**Phospholipid distribution across rat brain crude synaptosomal, synaptosome and synaptic junction fractions**

Rat brain homogenate was fractionated in stages. The crude synaptosomal pellet (P2) still contains myelin, mitochondria and other membranes. Purified synaptosomes are isolated nerve terminals, and synaptic junctions are the joined pre- and postsynaptic membranes obtained from synaptosomes. Glycerophospholipids in each fraction were measured by direct-infusion mass spectrometry in negative ion mode.

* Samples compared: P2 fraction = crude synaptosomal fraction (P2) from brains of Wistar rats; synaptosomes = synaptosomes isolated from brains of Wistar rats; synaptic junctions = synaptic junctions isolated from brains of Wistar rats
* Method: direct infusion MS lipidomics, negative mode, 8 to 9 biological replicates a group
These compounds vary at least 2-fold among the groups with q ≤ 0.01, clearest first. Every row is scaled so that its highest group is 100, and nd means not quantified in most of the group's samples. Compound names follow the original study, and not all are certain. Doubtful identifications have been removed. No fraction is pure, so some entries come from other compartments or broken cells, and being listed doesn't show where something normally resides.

compound	P2 fraction	synaptosomes	synaptic junctions
PA 18:0_18:1	100	4	5
PA 16:0_18:1	100	8	9
PS 18:0_18:1	100	15	20
PA 18:0_20:4	100	13	17
PS 18:0_20:4	100	23	29
PE 18:1_22:6	100	32	43
LPE 18:1	100	25	38
PE 18:0_18:2	100	38	52
LPE 18:0	42	57	100
PE 18:0_18:1	100	41	48
PS 16:0_22:6	48	78	100
LPC 16:0	46	62	100
LPC 22:6	49	100	90
LPC 20:4	45	100	79

Phosphatidic acid species and several oleate- or stearate-containing PS and PE species are highest in the crude fraction, consistent with material from myelin and other membranes that purification removes. Several lysophospholipids, such as LPC 20:4 and LPC 22:6, are relatively higher in the purified fractions, although LPE 18:1 is highest in the crude fraction. That could partly reflect phospholipid hydrolysis during the longer preparation. Synaptosomes and synaptic junctions have similar profiles.